## Metabolites in the midgut of control-fed Bombyx mori larvae (HILIC LC-MS, negative ion mode)

Silkworm larvae were given water for three days as the control arm of a feeding study with the metal–organic framework nanocomposite ZIF8@ZIF67, and their midguts were then collected and frozen. Metabolites were extracted in cold methanol and profiled by hydrophilic-interaction liquid chromatography with Orbitrap mass spectrometry in negative ion mode, which favours acids such as fatty acids, organic acids and sugar phosphates. The midgut is the main digestive and absorptive organ of the larva, so its metabolites reflect both host tissue and the mulberry-leaf diet passing through it.

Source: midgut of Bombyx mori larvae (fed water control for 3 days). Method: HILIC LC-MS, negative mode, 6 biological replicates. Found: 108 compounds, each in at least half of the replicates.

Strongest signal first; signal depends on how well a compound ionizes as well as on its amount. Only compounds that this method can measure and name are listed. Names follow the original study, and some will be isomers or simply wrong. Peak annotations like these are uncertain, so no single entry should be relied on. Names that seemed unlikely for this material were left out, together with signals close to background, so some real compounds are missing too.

* FA 18:3
* Leucine
* Phenylalanine
* Uracil
* Lysine
* Glutamic acid
* Oleic acid
* Palmitic acid
* Linoleic acid
* Succinic acid
* Stearic acid
* Tryptophan
* Proline
* Aspartic acid
* Quinic acid
* Pantothenic acid
* Adenine
* Pyroglutamic acid
* Lactic acid
* Xanthine
* Glycine
* Glutamine
* Malic acid
* Ornithine
* Sorbitol
* Methionine sulfoxide
* 3-Methyl-2-oxovaleric acid
* 2-Hydroxy-3-methylbutyric acid
* 3-Methyl-2-oxobutanoic acid
* Palmitoleic acid
* Pyruvic acid
* Asparagine
* Threonic acid
* Citric acid
* Ile-Leu
* Glyceric acid
* Uridine
* Sedoheptulose 7-phosphate
* Leu-Val
* Ile-Gly
* Ala-Ala
* Serine
* beta-Alanine
* Gly-Ala
* Gly-Leu
* Phenylacetic acid
* 2-Hydroxybutyric acid
* Trehalose 6-phosphate
* Pseudouridine
* Arginine
* Dihydroorotic acid
* 3-Hydroxy-3-methylglutaric acid
* Val-Gln
* Glu-Ala
* Kynurenic acid
* N-Acetylglutamic acid
* Fructose
* gamma-Glu-Leu
* Inosine
* Asn-Val
* LPE 18:0
* Asn-Thr
* N-Acetyltyramine
* 3,4-Dihydroxyphenylacetic acid
* Phenylpyruvic acid
* Ala-Leu
* Deoxycytidine
* Urocanic acid
* 2-Oxobutanoic acid
* Ser-Phe
* Histidine
* LPE 18:1
* Ala-Thr
* Gly-Tyr
* Uric acid
* Val-His
* Gly-Glu
* Mannose
* GABA
* Cysteine
* Deoxyguanosine
* 2-Oxoglutaric acid
* Glucuronic acid
* Thr-Asp
* Carbamoylaspartic acid
* 3-Hydroxybutyric acid
* Asp-Asn
* Asn-Lys
* Thr-Glu
* Cystathionine
* Thr-Lys
* LPE 16:0
* Val-Arg
* Glycerophosphoric acid
* Trp-Tyr
* 3-Ureidopropionic acid
* Thr-Trp
* UDP-glucuronic acid
* UMP
* Pyrophosphate
* Chlorogenic acid
* UDP-glucose
* Ser-Glu
* UDP-N-acetylglucosamine
* Riboflavin
* N-Acetylglucosamine 1-phosphate
* Arg-Gly
* Tyramine

Free fatty acids (FA 18:3, oleic, palmitic, linoleic and stearic acid) sit alongside free amino acids such as leucine, phenylalanine, lysine and glutamic acid near the top. Quinic acid and chlorogenic acid are plant phenolic-pathway compounds and most likely come from ingested leaf material. Gut contents may not have been fully removed from the tissue, so diet-derived compounds can contribute to the profile.